# TG 60:10

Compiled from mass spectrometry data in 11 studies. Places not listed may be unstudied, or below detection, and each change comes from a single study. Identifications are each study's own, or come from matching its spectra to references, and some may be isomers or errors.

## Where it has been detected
blood plasma (Homo sapiens) [2 studies]
kidney marrow (Danio rerio) [1 study]
blood plasma (Gadus morhua) [1 study]
breast milk (Homo sapiens) [1 study]
esophageal squamous cell carcinoma cells (Homo sapiens) [1 study]
monocyte-derived macrophages (Homo sapiens with Mycobacterium tuberculosis) [1 study]
ocean water column (microbial community) [1 study]

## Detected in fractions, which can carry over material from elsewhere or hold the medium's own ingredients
brain, synaptic junctions (Mus musculus) [1 study]

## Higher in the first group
enriched environment vs standard housing [synaptic junctions isolated from brains of C57BL/6J mice]: 1.9-fold (n=8)
day 7 thrombopoietin culture vs freshly isolated day 0 [megakaryocytes from bone marrow of C57BL/6J mice]: 14-fold (n=3)

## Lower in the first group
A769662 (8 h) vs DMSO [SV40 large T-immortalized mouse embryonic fibroblasts]: 4.6-fold (n=3)
A769662 plus erastin vs erastin alone (8 h) [SV40 large T-immortalized mouse embryonic fibroblasts]: 3-fold (n=3)